CAR 20:3

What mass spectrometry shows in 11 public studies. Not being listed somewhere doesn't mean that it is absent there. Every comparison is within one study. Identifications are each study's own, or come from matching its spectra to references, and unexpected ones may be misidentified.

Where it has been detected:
blood plasma (Homo sapiens): 4 studies
blood serum (Mus musculus): 2 studies
liver (Mus musculus): 2 studies
lens fiber cells (Mus musculus): 1 study
skeletal muscle (Mus musculus): 1 study
visceral white adipose tissue (Mus musculus): 1 study
eye (Mus musculus): 1 study
testis (Mus musculus): 1 study
heart (Sus scrofa): 1 study

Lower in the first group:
high-fat diet vs standard diet, wild type — blood serum of adult male C57BL/6J mice — 2-fold (n=4)
postnatal day 3 vs embryonic day 18 — lenses of wild-type C57BL/6J mice — 1.8-fold (n=4)
high-fat diet vs standard diet, wild type — skeletal muscle of adult male C57BL/6J mice — 2.6-fold (n=5)